Title: Negative-mode lipids across wild-type and cardiolipin synthase deletion strains of Bacteroides fragilis P207

Bacteroides fragilis encodes two cardiolipin synthase family proteins, ClsA and ClsB. These are phospholipase D-type enzymes that in other bacteria can make cardiolipin or other phospholipid products. Wild type and clean deletions of clsA, clsB or both genes were grown to late-log phase in supplemented brain heart infusion medium. Whole-cell lipid extracts were analysed by reversed-phase LC-MS in negative mode, with peak areas normalized to optical density.

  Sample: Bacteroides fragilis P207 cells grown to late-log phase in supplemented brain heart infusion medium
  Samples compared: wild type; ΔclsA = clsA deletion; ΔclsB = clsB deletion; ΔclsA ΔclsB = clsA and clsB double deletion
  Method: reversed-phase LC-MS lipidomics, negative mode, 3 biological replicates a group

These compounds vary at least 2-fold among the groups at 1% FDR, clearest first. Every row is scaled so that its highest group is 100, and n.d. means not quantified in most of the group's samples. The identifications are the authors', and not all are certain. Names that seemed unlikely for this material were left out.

PS-Cer 34:0: wild type = 100, ΔclsA = 87, ΔclsB = 3, ΔclsA ΔclsB = 3; PE 25:0: wild type = 31, ΔclsA = 53, ΔclsB = 69, ΔclsA ΔclsB = 100; PS 25:0: wild type = 32, ΔclsA = 66, ΔclsB = 74, ΔclsA ΔclsB = 100; PE 26:0: wild type = 42, ΔclsA = 62, ΔclsB = 73, ΔclsA ΔclsB = 100; LPE 17:0: wild type = 100, ΔclsA = 52, ΔclsB = 45, ΔclsA ΔclsB = 37; PE 15:0_17:0: wild type = 100, ΔclsA = 61, ΔclsB = 59, ΔclsA ΔclsB = 44.

PS-Cer 34:0, a serine-phosphoryl ceramide, falls to a few percent of its wild-type level in both strains lacking clsB, while the clsA single mutant keeps most of it. Short saturated species such as PE 25:0, PE 26:0 and PS 25:0 rise stepwise from wild type through the single mutants to the double mutant. The longer PE 15:0_17:0 and LPE 17:0 are highest in wild type.